== Free fatty acids in epidermis of newborn Fatp4 heterozygous, Fatp4 mutant and Fatp1-rescued mutant mice ==

FATP4 (SLC27A4) is an acyl-CoA synthetase that activates very long and ultralong fatty acids, and Fatp4 mutant mice die as newborns from a defective skin barrier. A Fatp1 transgene driven by the involucrin promoter in suprabasal keratinocytes can substitute for FATP4. Free epidermal lipids from the three genotypes were fractionated, and the fatty acid fractions were measured by direct-infusion mass spectrometry with internal standards, normalized to dry weight.

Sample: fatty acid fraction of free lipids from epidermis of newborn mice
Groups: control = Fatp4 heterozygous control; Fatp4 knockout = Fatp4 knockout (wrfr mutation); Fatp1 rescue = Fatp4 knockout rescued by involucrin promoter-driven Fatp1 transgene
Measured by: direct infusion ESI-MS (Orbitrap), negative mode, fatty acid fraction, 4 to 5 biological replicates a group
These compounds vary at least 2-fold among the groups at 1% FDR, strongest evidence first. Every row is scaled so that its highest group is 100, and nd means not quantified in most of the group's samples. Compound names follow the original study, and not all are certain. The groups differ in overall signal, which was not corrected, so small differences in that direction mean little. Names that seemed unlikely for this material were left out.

Molecule	control	Fatp4 knockout	Fatp1 rescue
FA 32:1	5	100	3
FA 30:1	4	100	4
FA 28:1	4	100	5
FA 26:1	10	100	8
FA 32:2	5	100	6
FA 34:2	4	100	5
FA 24:0;O	9	100	11
FA 24:1;O	8	100	10
Arachidic acid	14	100	14
FA 24:1	18	100	15
FA 34:1	6	100	7
FA 22:1	18	100	16
FA 32:0;O	100	12	71
FAHFA 18:2/32:1;O or FAHFA 18:3/32:0;O	30	100	21
FAHFA 18:2/32:0;O	100	16	55
Behenic acid	31	100	27
Tricosanoic acid	32	100	27
FAHFA 18:2/30:0;O	100	24	62
FAHFA 18:2/34:2;O	31	100	26
FA 30:0;O	100	20	76

Several groups of fatty acids peak in the mutant: monounsaturated and diunsaturated very long fatty acids of 26 to 34 carbons, shorter saturated ones such as arachidic and behenic acid, and FA 24:0;O and FA 24:1;O. Saturated long hydroxy fatty acids (FA 30:0;O, FA 32:0;O) and their linoleate esters peak instead in control epidermis, with the rescued mice in between or near control. An acyl-CoA synthetase defect would be expected to leave unactivated fatty acids in the free pool, which fits the rise in the mutant.